# Galactosamine

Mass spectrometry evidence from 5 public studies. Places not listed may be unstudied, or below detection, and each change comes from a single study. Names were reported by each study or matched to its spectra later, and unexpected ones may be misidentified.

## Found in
- feces (Gallus gallus); 1 study
- blood serum (Homo sapiens); 1 study
- urine (Homo sapiens); 1 study
- feces (Mus musculus); 1 study
- cecal contents (Mus musculus); 1 study

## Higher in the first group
- cecal contents of female C57BL/6N mice | Lactobacillus xujianguonis HT111-2 vs no treatment, both with DSS colitis | 2.5× (n=6)
- cecal contents of female C57BL/6N mice | Lactobacillus xujianguonis 06-2 vs no treatment, both with DSS colitis | 2.4× (n=6)